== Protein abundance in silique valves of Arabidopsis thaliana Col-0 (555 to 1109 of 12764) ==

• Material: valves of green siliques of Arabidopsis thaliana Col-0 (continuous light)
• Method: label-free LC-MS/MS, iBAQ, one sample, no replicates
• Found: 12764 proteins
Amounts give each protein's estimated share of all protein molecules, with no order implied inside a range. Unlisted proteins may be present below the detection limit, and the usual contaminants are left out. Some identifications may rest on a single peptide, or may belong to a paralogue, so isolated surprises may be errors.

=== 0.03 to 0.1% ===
ATP-citrate synthase beta chain protein 2 (ACLB-2); ACT domain-containing protein ACR11 (ACR11); NADP-dependent glyceraldehyde-3-phosphate dehydrogenase (ALDH11A3); Metacaspase-4 (AMC4); Aminopeptidase M1 (APM1); Aminopeptidase P1 (APP1); L-ascorbate peroxidase 3 (APX3); Aspartate aminotransferase, cytoplasmic isozyme 1 (ASP2); Protein ASPARTIC PROTEASE IN GUARD CELL 1 (ASPG1); Semialdehyde dehydrogenase family protein (At1g14810); Uncharacterized protein At1g32220, chloroplastic (At1g32220); AT1G51400; Probable histone H2AXb (At1g54690); Probable aldo-keto reductase 4 (At1g60710); Probable N-acetyl-gamma-glutamyl-phosphate reductase, chloroplastic (At2g19940).
NADH dehydrogenase [ubiquinone] 1 alpha subcomplex subunit 9, mitochondrial (At2g20360); Translocon-associated protein subunit alpha (At2g21160); NAD(P)-linked oxidoreductase superfamily protein (At2g21250); Alpha/beta-Hydrolases superfamily protein (At2g32520); Thylakoid lumenal 15 kDa protein 1, chloroplastic (At2g44920); Nascent polypeptide-associated complex subunit alpha-like protein 1 (At3g12390); Dihydrolipoyllysine-residue acetyltransferase component 2 of pyruvate dehydrogenase complex, mitochondrial (At3g13930); Aldose 1-epimerase (At3g17940); Alpha-mannosidase At3g26720 (At3g26720); AT3G47800; Peptidase A1 domain-containing protein (At3g54400); NADH dehydrogenase [ubiquinone] flavoprotein 2, mitochondrial (At4g02580); At4g05400 (At4g05400); Uncharacterized protein At4g13200, chloroplastic (At4g13200); AT4G16450.
Berberine bridge enzyme-like 19 (At4g20830); Probable pectate lyase 18 (At4g24780); Argininosuccinate synthase, chloroplastic (At4g24830); GDSL esterase/lipase At4g28780 (At4g28780); N-acyl-aliphatic-L-amino acid amidohydrolase (At4g38220); Uncharacterized protein At5g02240 (At5g02240); Tropinone reductase homolog At5g06060 (At5g06060); AT5G08060; 3-hydroxyacyl-[acyl-carrier-protein] dehydratase (At5g10160); RNA helicase (At5g11200); ATP synthase subunit O, mitochondrial (At5g13450); Nascent polypeptide-associated complex subunit alpha-like protein 3 (At5g13850); Putative 4-hydroxy-4-methyl-2-oxoglutarate aldolase 2 (At5g16450); NAD-dependent epimerase/dehydratase domain-containing protein (At5g19440); ATP synthase subunit delta', mitochondrial (At5g47030).
Probable NADH dehydrogenase [ubiquinone] 1 alpha subcomplex subunit 5, mitochondrial (At5g52840); Malate dehydrogenase [NADP], chloroplastic (At5g58330); ATP synthase subunit gamma, mitochondrial (ATPC); Methionine aminotransferase BCAT4 (BCAT4); Biotin carboxylase, chloroplastic (CAC2); Cathepsin B-like protease 2 (CATHB2); NADH-cytochrome b5 reductase-like protein (CBR2); Chloroplastic lipocalin (CHL); Calnexin homolog 1 (CNX1); Calreticulin-2 (CRT2); Caffeoylshikimate esterase (CSE); Cyclase-like protein 3 (CYCLASE3); Cytochrome b5 isoform E (CYTB5-E); Glutathione S-transferase DHAR3, chloroplastic (DHAR3); Alpha-dioxygenase 1 (DOX1).
Eukaryotic translation initiation factor 5A-2 (ELF5A-2); NADH dehydrogenase [ubiquinone] iron-sulfur protein 1, mitochondrial (EMB1467); ENH1; Early nodulin-like protein 19 (ENODL19); Early nodulin-like protein 2 (ENODL2); Ricin B-like lectin EULS3 (EULS3); Fructose-bisphosphate aldolase 5, cytosolic (FBA5); Peptidyl-prolyl cis-trans isomerase FKBP16-4, chloroplastic (FKBP16-4); Fasciclin-like arabinogalactan protein 1 (FLA1); Ferredoxin-thioredoxin reductase catalytic chain, chloroplastic (FTRC); Gamma carbonic anhydrase 1, mitochondrial (GAMMACA1); Gamma carbonic anhydrase-like 1, mitochondrial (GAMMACAL1); Granule-bound starch synthase 1, chloroplastic/amyloplastic (GBSS1); Germin-like protein subfamily 2 member 4 (GLP10); D-glycerate 3-kinase, chloroplastic (GLYK).
Monothiol glutaredoxin-S12, chloroplastic (GRXS12); Glutathione S-transferase L3 (GSTL3); Glutathione S-transferase U5 (GSTU5); Phosphoglucan, water dikinase, chloroplastic (GWD3); Adenylylsulfatase HINT1 (HINT1); Hexokinase-1 (HXK1); Isovaleryl-CoA dehydrogenase, mitochondrial (IVD); Long chain acyl-CoA synthetase 4 (LACS4); Enoyl-[acyl-carrier-protein] reductase [NADH], chloroplastic (MOD1); Probable steroid-binding protein 3 (MP3); Methylenetetrahydrofolate reductase (NADH) 2 (MTHFR2); Thioredoxin reductase 2 (NTR2); NADPH-dependent thioredoxin reductase 3 (NTRC); Hyperosmolality-gated Ca2+ permeable channel 3.1 (OSCA3.1); Proteasome subunit alpha type-3 (PAG1).
Patellin-4 (PATL4); Proteasome subunit beta type-4 (PBG1); Protein disulfide-isomerase like 2-1 (PDIL2-1); PLAT domain-containing protein 2 (PLAT2); Soluble inorganic pyrophosphatase 2 (PPA2); Pyruvate, phosphate dikinase 1, chloroplastic (PPDK); Presequence protease 1, chloroplastic/mitochondrial (PREP1); Profilin-1 (PRF1); Protein PLASTID TRANSCRIPTIONALLY ACTIVE 16, chloroplastic (PTAC16); Mitochondrial uncoupling protein 1 (PUMP1); Cytochrome b-c1 complex subunit 9, mitochondrial (QCR9); Ras-related protein RABG3f (RABG3F); Ras-related protein RABH1b (RABH1B); Large ribosomal subunit protein uL1c (RPL1); Large ribosomal subunit protein uL16x (RPL10C).
Large ribosomal subunit protein uL14c (rpl14); Large ribosomal subunit protein uL2cz/uL2cy (rpl2-A); Large ribosomal subunit protein uL29z (RPL35A); Large ribosomal subunit protein eL43y (RPL37AC); Large ribosomal subunit protein uL6c (RPL6); Small ribosomal subunit protein eS10x (RPS10C); Small ribosomal subunit protein uS13z/uS13y/uS13x (RPS18A); Small ribosomal subunit protein eS27w (RPS27D); Small ribosomal subunit protein eS28z/eS28y (RPS28A); Small ribosomal subunit protein uS3y (RPS3B); Adenosylhomocysteinase 2 (SAHH2); Serine carboxypeptidase-like 35 (SCPL35); Serine carboxypeptidase-like 51 (SCPL51); Short-chain dehydrogenase/reductase SDRA (SDRA); S-formylglutathione hydrolase (SFGH).
Galactolipid galactosyltransferase SFR2, chloroplastic (SFR2); Assimilatory sulfite reductase (ferredoxin), chloroplastic (SIR); Monocopper oxidase-like protein SKU5 (SKU5); Cytosolic sulfotransferase 18 (SOT18); 3-isopropylmalate dehydratase small subunit 2 (SSU2); Thiosulfate sulfurtransferase 16, chloroplastic (STR16); Synaptotagmin-1 (SYT1); TUBA3; UDP-glycosyltransferase 74F2 (UGT74F2); UDP-glycosyltransferase 75D1 (UGT75D1); 3-oxo-Delta(4,5)-steroid 5-beta-reductase (VEP1); V-type proton ATPase subunit H (VHA-H); Tocopherol cyclase, chloroplastic (VTE1).

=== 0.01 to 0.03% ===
ADP,ATP carrier protein 1, chloroplastic (AATP1); Protein ACTIVITY OF BC1 COMPLEX KINASE 7, chloroplastic (ABC1K7); Acyl-CoA-binding domain-containing protein 6 (ACBP6); ATP-citrate synthase alpha chain protein 3 (ACLA-3); ACT domain-containing protein ACR12 (ACR12); Actin-depolymerizing factor 3 (ADF3); NADPH-dependent oxidoreductase 2-alkenal reductase (AER); Alpha-galactosidase 1 (AGAL1); Protein AIG2 B (AIG2B); Aldo-keto reductase family 4 member C10 (AKR4C10); Aldo-keto reductase family 4 member C8 (AKR4C8).
Aminoaldehyde dehydrogenase ALDH10A8, chloroplastic (ALDH10A8); Aminoaldehyde dehydrogenase ALDH10A9, peroxisomal (ALDH10A9); Aldehyde dehydrogenase family 3 member F1 (ALDH3F1); Succinate-semialdehyde dehydrogenase, mitochondrial (ALDH5F1); Methylmalonate-semialdehyde dehydrogenase [acylating], mitochondrial (ALDH6B2); Alpha-amylase 1 (AMY1); Alpha-amylase 3, chloroplastic (AMY3); Aspartic proteinase A3 (APA3); ATP sulfurylase 1, chloroplastic (APS1); ATP sulfurylase 4, chloroplastic (APS4); L-ascorbate peroxidase S, chloroplastic/mitochondrial (APXS).
Acireductone dioxygenase 3 (ARD3); Arginase 1, mitochondrial (ARGAH1); ADP-ribosylation factor-like protein 8a (ARL8A); (thale cress) hypothetical protein (At1g01170); Aldo/keto reducatase family protein (At1g04420); 2-oxoadipate dioxygenase/decarboxylase, chloroplastic (At1g07040); Tropinone reductase homolog At1g07440 (At1g07440); Lactoylglutathione lyase (At1g08110); T31J12.3 protein (At1g09310); F-box/FBD/LRR-repeat protein At1g13570 (At1g13570); AT1G15140.
Seed dormancy control protein (At1g15320); AT1G19900; Probable 3-beta-hydroxysteroid-Delta(8),Delta(7)-isomerase (At1g20050); GDSL esterase/lipase At1g20120 (At1g20120); DPP6 N-terminal domain-like protein (At1g21680); GDSL esterase/lipase At1g29660 (At1g29660); AT1G41830 protein (At1g41830); (thale cress) hypothetical protein (At1g49740); Probable histone H2A.1 (At1g51060); (thale cress) hypothetical protein (At1g52510); Lectin-like protein At1g53070 (At1g53070).
Coatomer subunit alpha-1 (At1g62020); Probable phosphoglucomutase, cytoplasmic 2 (At1g70730); Uncharacterized protein At1g71500 (At1g71500); Thioredoxin-like fold domain-containing protein (At1g76020); EP1-like glycoprotein 1 (At1g78820); Expressed protein (At2g03510); UPF0548 protein At2g17695 (At2g17695); 3-hydroxyacyl-[acyl-carrier-protein] dehydratase (At2g22230); Alpha/beta-Hydrolases superfamily protein (At2g24280); AT2G24420 protein (At2g24420); Uncharacterized protein At2g34460, chloroplastic (At2g34460).
Thioredoxin O1, mitochondrial (At2g35010); Pyruvate kinase (At2g36580); At2g45180 (At2g45180); Thioredoxin F1, chloroplastic (At3g02730); Probable NADH dehydrogenase [ubiquinone] 1 alpha subcomplex subunit 12 (At3g03100); Wound-induced basic protein (At3g07230); MD-2-related lipid recognition domain-containing protein / ML domain-containing protein (At3g11780); UspA domain-containing protein (At3g11930); NADH dehydrogenase [ubiquinone] 1 beta subcomplex subunit 10-B (At3g18410); AT3G23570; Cytochrome b561 and DOMON domain-containing protein At3g25290 (At3g25290).
UPF0496 protein At3g28270 (At3g28270); acid phosphatase (At3g44620); (thale cress) hypothetical protein (At3g48140); soluble epoxide hydrolase (At3g51000); AT3G52230; AT3G53990; 2-oxoglutarate dehydrogenase, E1 subunit-like protein (At3g55410); (S)-ureidoglycine aminohydrolase cupin domain-containing protein (At4g10300); 3-hydroxyisobutyryl-CoA hydrolase-like protein 3, mitochondrial (At4g13360); Heavy metal transport/detoxification superfamily protein (At4g16380); Acetylornithine deacetylase (At4g17830).
Enoyl reductase (ER) domain-containing protein (At4g21580); Rhodanese-like domain-containing protein 14, chloroplastic (At4g27700); Glucan endo-1,3-beta-glucosidase 5 (At4g31140); Uncharacterized protein At4g31340 (At4g31340); Coatomer subunit beta-1 (At4g31480); Vacuolar-processing enzyme gamma-isozyme (At4g32940); Coatomer subunit gamma (At4g34450); Acetamidase/Formamidase family protein (At4g37550); AT4G38810; Haloacid dehalogenase-like hydrolase domain-containing protein At4g39970 (At4g39970); Tautomerase/MIF superfamily protein (At5g01650).
Probable histone H2A.4 (At5g02560); Coatomer subunit delta (At5g05010); Succinate--CoA ligase [ADP-forming] subunit alpha-1, mitochondrial (At5g08300); AT5G11720; NADH dehydrogenase [ubiquinone] iron-sulfur protein 7, mitochondrial (At5g11770); Proline-tRNA ligase (DUF1680) (At5g12950); AT5G13420; AT5G14030; (thale cress) hypothetical protein (At5g14120); AT5g14910/F2G14_30 (At5g14910); AT5G16660.
2-alkenal reductase [NAD(P)(+)] (At5g17000); (thale cress) hypothetical protein (At5g19140); L-ascorbate oxidase (At5g21105); (thale cress) hypothetical protein (At5g24165); 30S ribosomal protein (At5g24490); GDP-mannose 3,5-epimerase (At5g28840); Probable mitochondrial saccharopine dehydrogenase-like oxidoreductase At5g39410 (At5g39410); Glucan endo-1,3-beta-glucosidase 10 (At5g42100); AT5G47860; Dihydrolipoyllysine-residue succinyltransferase component of 2-oxoglutarate dehydrogenase complex 1, mitochondrial (At5g55070); AT5G59613.
AT5G60160; Stress up-regulated Nod 19 protein (At5g61820); AT5G62350; AT5G65760; ATOZI1; Defensin-like protein 197 (ATTI6); Copper transport protein ATX1 (ATX1); UDP-D-apiose/UDP-D-xylose synthase 2 (AXS2); BAG family molecular chaperone regulator 7 (BAG7); Biotin carboxyl carrier protein of acetyl-CoA carboxylase 1, chloroplastic (BCCP1); Acid beta-fructofuranosidase 3, vacuolar (BFRUCT3).
Beta-galactosidase 2 (BGAL2); Beta-galactosidase 8 (BGAL8); Beta-glucosidase 40 (BGLU40); Protein BUNDLE SHEATH DEFECTIVE 2, chloroplastic (BSD2); Protein BTR1 (BTR1); Acetyl-coenzyme A carboxylase carboxyl transferase subunit alpha, chloroplastic (CAC3); Probable cinnamyl alcohol dehydrogenase 1 (CAD1); Probable cinnamyl alcohol dehydrogenase 9 (CAD9); NADH--cytochrome b5 reductase 1 (CBR1); Probable carotenoid cleavage dioxygenase 4, chloroplastic (CCD4); Thioredoxin-like protein CDSP32, chloroplastic (CDSP32).
NADH dehydrogenase [ubiquinone] 1 beta subcomplex subunit 9 (CIB22); Calcium-dependent lipid-binding protein (CLB); Clathrin light chain 2 (CLC2); Probable calcium-binding protein CML13 (CML13); Probable calcium-binding protein CML27 (CML27); Dehydrin COR47 (COR47); Cystine lyase CORI3 (CORI3); Cytochrome c oxidase subunit 5b-1, mitochondrial (COX5B-1); RNA-binding protein CP29B, chloroplastic (CP29B); RNA-binding protein CP31B, chloroplastic (CP31B); Elongation factor G, chloroplastic (CPEFG).
Calcium-dependent protein kinase 3 (CPK3); 10 kDa chaperonin, mitochondrial (CPN10); 10 kDa chaperonin 2, chloroplastic (CPN10-2); Chaperonin CPN60, mitochondrial (CPN60); Coproporphyrinogen-III oxidase 1, chloroplastic (CPX1); Calreticulin-1 (CRT1); Cellulose synthase-like protein B3 (CSLB3); Cellulose synthase-like protein G2 (CSLG2); Cellulose synthase-like protein G3 (CSLG3); Citrate synthase 2, peroxisomal (CSY2); Protein CURVATURE THYLAKOID 1B, chloroplastic (CURT1B).
Probable carboxylesterase 12 (CXE12); Cytochrome c1 1, heme protein, mitochondrial (CYC1-1); Cyanate hydratase (CYN); Peptidyl-prolyl cis-trans isomerase CYP19-4 (CYP19-4); Peptidyl-prolyl cis-trans isomerase CYP20-1 (CYP20-1); Peptidyl-prolyl cis-trans isomerase CYP28, chloroplastic (CYP28); Peptidyl-prolyl cis-trans isomerase CYP37, chloroplastic (CYP37); Trans-cinnamate 4-monooxygenase (CYP73A5); Cytochrome P450 83A1 (CYP83A1); Cysteine proteinase inhibitor 4 (CYS4); Mannose-1-phosphate guanylyltransferase 1 (CYT1).
Cytochrome B5 isoform C (CYTB5-C); LL-diaminopimelate aminotransferase, chloroplastic (DAP); Remorin (DBP); Bifunctional D-cysteine desulfhydrase/1-aminocyclopropane-1-carboxylate deaminase, mitochondrial (DCD); Ornithine aminotransferase, mitochondrial (DELTA-OAT); Glutathione S-transferase DHAR2 (DHAR2); Protein DJ-1 homolog B (DJ1B); Protein DMP2 (DMP2); Phosphoglucan phosphatase DSP4, chloroplastic (DSP4); ERBB-3 BINDING PROTEIN 1 (EBP1); Very-long-chain enoyl-CoA reductase (ECR).
Chorismate synthase, chloroplastic (EMB1144); EMB1241; Glutathione reductase, chloroplastic (EMB2360); Early nodulin-like protein 1 (ENODL1); Early nodulin-like protein 15 (ENODL15); Early nodulin-like protein 17 (ENODL17); Expansin-like A1 (EXLA1); Expansin-A5 (EXPA5); Fumarylacetoacetase (FAH); Fructose-bisphosphate aldolase 3, chloroplastic (FBA3); Fructose-bisphosphate aldolase 6, cytosolic (FBA6).
Ferredoxin-3, chloroplastic (FD3); Ferritin-1, chloroplastic (FER1); Ferritin-3, chloroplastic (FER3); Ferritin-4, chloroplastic (FER4); Peptidyl-prolyl cis-trans isomerase FKBP13, chloroplastic (FKBP13); Peptidyl-prolyl cis-trans isomerase FKBP15-1 (FKBP15-1); Peptidyl-prolyl cis-trans isomerase FKBP17-2, chloroplastic (FKBP17-2); Peptidyl-prolyl cis-trans isomerase FKBP19, chloroplastic (FKBP19); ATP-dependent zinc metalloprotease FTSH 5, chloroplastic (FTSH5); Fumarate hydratase 1, mitochondrial (FUM1); Fumarate hydratase 2 (FUM2).
Glutamate decarboxylase 2 (GAD2); Galactokinase (GAL1); Gamma carbonic anhydrase 3, mitochondrial (GAMMACA3); Gibberellin-regulated protein 1 (GASA1); Glutamate dehydrogenase 2 (GDH2); Guanosine nucleotide diphosphate dissociation inhibitor 1 (GDI1); Glycerophosphodiester phosphodiesterase GDPD5 (GDPD5); Probable glutamyl endopeptidase, chloroplastic (GEP); Glycine dehydrogenase (decarboxylating) 2, mitochondrial (GLDP2); Glutamine synthetase cytosolic isozyme 1-4 (GLN1-4); 14-3-3-like protein GF14 chi (GRF1).
14-3-3-like protein GF14 epsilon (GRF10); 14-3-3-like protein G-BOX factor 14 lambda (GRF6); 14-3-3-like protein GF14 nu (GRF7); Glutamate-1-semialdehyde 2,1-aminomutase 2, chloroplastic (GSA2); Glutamate--cysteine ligase, chloroplastic (GSH1); Glutathione synthetase, chloroplastic (GSH2); Glutathione S-transferase F10 (GSTF10); Glutathione S-transferase F2 (GSTF2); Alpha-glucan water dikinase 1, chloroplastic (GWD1); Protein HIGH CHLOROPHYLL FLUORESCENCE PHENOTYPE 244, chloroplastic (HCF244); Porphobilinogen deaminase, chloroplastic (HEMC).
Beta-hexosaminidase 1 (HEXO1); Heavy metal-associated isoprenylated plant protein 25 (HIPP25); Glyoxylate/hydroxypyruvate reductase A HPR2 (HPR2); Stress-response A/B barrel domain-containing protein HS1 (HS1); Heat shock 70 kDa protein 10, mitochondrial (HSP70-10); Heat shock 70 kDa protein 14 (HSP70-14); Heat shock 70 kDa protein 3 (HSP70-3); Heat shock 70 kDa protein 7, chloroplastic (HSP70-7); Pyruvate dehydrogenase E1 component subunit alpha-2, mitochondrial (IAR4); Probable acyl-CoA dehydrogenase IBR3 (IBR3); IAA-amino acid hydrolase ILR1-like 4 (ILL4).
Inositol-3-phosphate synthase isozyme 1 (IPS1); Aromatic aminotransferase ISS1 (ISS1); Jacalin-related lectin 35 (JAL35); Probable voltage-gated potassium channel subunit beta (KAB1); 3-oxoacyl-[acyl-carrier-protein] synthase II, chloroplastic (KAS2); 3-ketoacyl-CoA thiolase 5, peroxisomal (KAT5); Long chain acyl-CoA synthetase 6, peroxisomal (LACS6); Leucine aminopeptidase 2, chloroplastic (LAP2); Photosystem I chlorophyll a/b-binding protein 2, chloroplastic (LHCA2); Chlorophyll a-b binding protein CP29.3, chloroplastic (LHCB4.3); Alpha-aminoadipic semialdehyde synthase (LKR/SDH).
Dihydrolipoyl dehydrogenase 2, chloroplastic (LPD2); Protein disulfide-isomerase LQY1, chloroplastic (LQY1); Leucine-rich repeat extensin-like protein 5 (LRX5); Dihydrolipoyllysine-residue acetyltransferase component 4 of pyruvate dehydrogenase complex, chloroplastic (LTA2); GDSL esterase/lipase LTL1 (LTL1); Non-specific lipid transfer protein GPI-anchored 31 (LTPG31); LysM domain-containing GPI-anchored protein 1 (LYM1); Methylthioalkylmalate synthase 1, chloroplastic (MAM1); Methylthioalkylmalate synthase 3, chloroplastic (MAM3); Monodehydroascorbate reductase 2 (MDAR2); Monolignol oxidoreductase AtBBE-like 15 (MEE23).
Methylesterase 2 (MES2); Methylesterase 9 (MES9); Puromycin-sensitive aminopeptidase (MPA1); Mitochondrial pyruvate carrier 4 (MPC4); Protein MAINTENANCE OF PSII UNDER HIGH LIGHT 1 (MPH1); Peptide methionine sulfoxide reductase A2 (MRSA2); NAD-dependent malic enzyme 2, mitochondrial (NAD-ME2); NADH dehydrogenase [ubiquinone] iron-sulfur protein 2 (NAD7); NADP-dependent malic enzyme 2 (NADP-ME2); Nucleosome assembly protein 1;2 (NAP1;2); Sodium/calcium exchanger NCL (NCL).
Nucleoside diphosphate kinase II, chloroplastic (NDPK2); NDR1/HIN1-like protein 1 (NHL1); NDR1/HIN1-like protein 3 (NHL3); Ferredoxin--nitrite reductase, chloroplastic (NIR1); Omega-amidase, chloroplastic (NLP3); Bifunctional dTDP-4-dehydrorhamnose 3,5-epimerase/dTDP-4-dehydrorhamnose reductase (NRS/ER); Outer envelope pore protein 16-1, chloroplastic (OEP161); Outer envelope pore protein 16-3, chloroplastic/mitochondrial (OEP163); Proteasome subunit alpha type-6-B (PAA2); Polyadenylate-binding protein 2 (PAB2); Proteasome subunit alpha type-4-A (PAC1).
Proteasome subunit alpha type-5-A (PAE1); Proteasome subunit alpha type-1-A (PAF1); Phenylalanine ammonia-lyase 1 (PAL1); Pheophorbide a oxygenase, chloroplastic (PAO); Patellin-2 (PATL2); Proteasome subunit beta type-6 (PBA1); Proteasome subunit beta type-2-B (PBD2); Proteasome subunit beta type-5-A (PBE1); Proteasome subunit beta type-1 (PBF1); Pyruvate decarboxylase 2 (PDC2); PLASMODESMATA CALLOSE-BINDING PROTEIN 4 (PDCB4).
Protein disulfide isomerase-like 1-4 (PDIL1-4); Pyridoxal 5'-phosphate synthase subunit PDX1.3 (PDX13); Peroxidase 3 (PER3); Peroxidase 32 (PER32); Phytyl ester synthase 1, chloroplastic (PES1); 6-phosphogluconate dehydrogenase, decarboxylating 3, chloroplastic (PGD3); D-3-phosphoglycerate dehydrogenase 2, chloroplastic (PGDH2); Glucose-6-phosphate isomerase 1, chloroplastic (PGI1); Polygalacturonase inhibitor 1 (PGIP1); 2,3-bisphosphoglycerate-independent phosphoglycerate mutase 1 (PGM1); PGR5-like protein 1B, chloroplastic (PGRL1B).
Aquaporin PIP1-1 (PIP1-1); Probable aquaporin PIP2-6 (PIP2-6); Phosphoinositide phospholipase C 2 (PLC2); Phospholipase D delta (PLDDELTA); Phenolic glucoside malonyltransferase 1 (PMAT1); Malate dehydrogenase 1, peroxisomal (PMDH1); Probable pectinesterase/pectinesterase inhibitor 44 (PME44); Photosynthetic NDH subunit of lumenal location 4, chloroplastic (PNSL4); Serine/threonine-protein phosphatase PP2A-4 catalytic subunit (PP2A4); PsbP domain-containing protein 1, chloroplastic (PPD1); PsbP domain-containing protein 3, chloroplastic (PPD3).
PsbP domain-containing protein 4, chloroplastic (PPD4); PsbP domain-containing protein 6, chloroplastic (PPD6); Photosystem I reaction center subunit V, chloroplastic (PSAG); Abscisic acid receptor PYR1 (PYR1); Dihydroorotase, mitochondrial (PYR4); Cytochrome b-c1 complex subunit 6-1, mitochondrial (QCR6-1); Cytochrome b-c1 complex subunit 7-1, mitochondrial (QCR7-1); Ras-related protein RABC1 (RABC1); Ras-related protein RABD2b (RABD2B); Ras-related protein RABE1c (RABE1C); Ras-related protein RABF1 (RABF1).
DNA repair RAD52-like protein 2, chloroplastic (RAD52-2); Ran-binding protein 1 homolog a (RANBP1A); Polyadenylate-binding protein RBP45C (RBP45C); Probable cysteine protease RD21B (RD21B); Protein RISC-INTERACTING CLEARING 3'-5' EXORIBONUCLEASE 1 (RICE1); Large ribosomal subunit protein uL1z (RPL10AA); Large ribosomal subunit protein uL11y (RPL12B); Large ribosomal subunit protein bL12cx (RPL12C); Large ribosomal subunit protein uL13c (RPL13); Large ribosomal subunit protein uL13z (RPL13AA); Large ribosomal subunit protein uL15c (RPL15).
Large ribosomal subunit protein uL16c (rpl16); Large ribosomal subunit protein eL22z (RPL22B); Large ribosomal subunit protein bL27c (RPL27); Large ribosomal subunit protein eL28y (RPL28C); Large ribosomal subunit protein bL31c (RPL31); Large ribosomal subunit protein eL32y (RPL32B); Large ribosomal subunit protein eL34y (RPL34B); Large ribosomal subunit protein eL34x (RPL34C); Large ribosomal subunit protein uL3c (RPL3A); Large ribosomal subunit protein uL4c (RPL4); Large ribosomal subunit protein uL5c (RPL5).
Large ribosomal subunit protein eL6z (RPL6A); Large ribosomal subunit protein bL9c (RPL9); 26S proteasome non-ATPase regulatory subunit 14 homolog (RPN11); 26S proteasome non-ATPase regulatory subunit 1 homolog A (RPN2A); Small ribosomal subunit protein uS11c (rps11); Small ribosomal subunit protein uS14c (rps14); Small ribosomal subunit protein uS11z (RPS14A); Small ribosomal subunit protein uS17c (RPS17); Small ribosomal subunit protein eS19z (RPS19A); Small ribosomal subunit protein bS20c (RPS20); Small ribosomal subunit protein eS25w (RPS25E).
Small ribosomal subunit protein uS5y/uS5u/uS5v (RPS2B); Small ribosomal subunit protein uS3c (rps3); Small ribosomal subunit protein eS1y (RPS3AB); Small ribosomal subunit protein uS4c (rps4); Small ribosomal subunit protein uS7z (RPS5A); Small ribosomal subunit protein eS7z (RPS7A); 26S proteasome regulatory subunit 7 homolog A (RPT1A); 26S proteasome regulatory subunit 8 homolog A (RPT6A); Ribosome-recycling factor, chloroplastic (RRF); S-adenosylmethionine synthase 2 (SAM2); Small COPII coat GTPase SAR1A (SAR1A).
Selenium-binding protein 1 (SBP1); Selenium-binding protein 2 (SBP2); Subtilisin-like protease SBT1.8 (SBT1.8); Sterol carrier protein 2 (SCP2); Serine carboxypeptidase-like 11 (SCPL11); Serine carboxypeptidase-like 20 (SCPL20); Stromal cell-derived factor 2-like protein (SDF2); Succinate dehydrogenase subunit 5, mitochondrial (SDH5); Glycerol-3-phosphate dehydrogenase SDP6, mitochondrial (SDP6); sks4; Small nuclear ribonucleoprotein SmD1b (SMD1B).
SOUL-1; Spermidine synthase 1 (SPDSYN1); Spermine synthase (SPMS); Sucrose-phosphate synthase 1 (SPS1); Protein SRG1 (SRG1); Nucleoid-associated protein At2g24020, chloroplastic (STIC2); Thiosulfate/3-mercaptopyruvate sulfurtransferase 1, mitochondrial (STR1); Thiosulfate/3-mercaptopyruvate sulfurtransferase 2 (STR2); Rhodanese-like domain-containing protein 9, chloroplastic (STR9); Small ubiquitin-related modifier 1 (SUMO1); TBL38.
Tetraspanin-8 (TET8); Putative myrosinase 3 (TGG3); Eukaryotic translation initiation factor 3 subunit I (TIF3I1); Toll/interleukin-1 receptor-like protein (TIR); Transmembrane 9 superfamily member 12 (TMN12); Transmembrane 9 superfamily member 9 (TMN9); Protein TOC75-3, chloroplastic (TOC75-3); Tripeptidyl-peptidase 2 (TPP2); Thioredoxin H5 (TRX5); Tubulin beta-5 chain (TUBB5); Tubulin beta-6 chain (TUBB6).
Ureidoglycolate hydrolase (UAH); Ubiquitin-activating enzyme E1 1 (UBA1); Ubiquitin-conjugating enzyme E2 2 (UBC2); Cytochrome b-c1 complex subunit Rieske-1, mitochondrial (UCR1-1); Ubiquitin-conjugating enzyme E2 variant 1C (UEV1C); UDP-glucose 6-dehydrogenase 2 (UGD2); UDP-glucose 4-epimerase 5 (UGE5); UTP--glucose-1-phosphate uridylyltransferase 2 (UGP2); UDP-glycosyltransferase 72B1 (UGT72B1); UDP-glycosyltransferase 74B1 (UGT74B1); UDP-glycosyltransferase 88A1 (UGT88A1).
Vesicle-associated membrane protein 711 (VAMP711); Vesicle-associated membrane protein 721 (VAMP721); Mitochondrial outer membrane protein porin 4 (VDAC4); Violaxanthin de-epoxidase, chloroplastic (VDE1); V-type proton ATPase subunit B2 (VHA-B2); V-type proton ATPase subunit D (VHA-D); V-type proton ATPase subunit d2 (VHA-d2); V-type proton ATPase subunit F (VHA-F); Vacuolar protein sorting-associated protein 29 (VPS29); Vacuolar-sorting receptor 4 (VSR4); Acetylornithine aminotransferase, chloroplastic/mitochondrial (WIN1).
XBCP3; Probable xyloglucan endotransglucosylase/hydrolase protein 6 (XTH6); YCF37; Obg-like ATPase 1 (YchF1).